== Rice grains of indica cv. Qingfengai at 42 versus 28 days after flowering: metabolites by negative-mode LC-MS ==

Field-grown grains of the indica rice cultivar Qingfengai were sampled at 28 and 42 days after flowering, freeze-dried and profiled by untargeted LC-MS in negative ion mode. Between these stages the grain, having finished filling and drying, matures into a dormant seed.

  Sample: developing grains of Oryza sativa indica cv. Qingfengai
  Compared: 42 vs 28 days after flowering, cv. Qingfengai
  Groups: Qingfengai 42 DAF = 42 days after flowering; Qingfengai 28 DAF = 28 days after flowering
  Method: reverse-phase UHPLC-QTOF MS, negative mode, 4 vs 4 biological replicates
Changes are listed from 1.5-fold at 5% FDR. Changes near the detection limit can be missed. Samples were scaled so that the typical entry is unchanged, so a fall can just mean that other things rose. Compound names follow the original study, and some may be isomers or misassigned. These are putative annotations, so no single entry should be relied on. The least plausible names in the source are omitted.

Of 61 compounds tested, none was higher and 3 lower in “Qingfengai 42 DAF” than in “Qingfengai 28 DAF”.

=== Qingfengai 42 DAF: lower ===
  1-O-Sinapoyl-beta-D-glucose  2.1-fold, 4/4 agree
  1-O-Feruloylglucose  1.9-fold, 4/4 agree
  N-Acetylglutamic acid  1.8-fold, 4/4 agree

Three compounds are lower at 42 days: the hydroxycinnamoyl glucose esters 1-O-sinapoyl-glucose and 1-O-feruloylglucose, and N-acetylglutamic acid.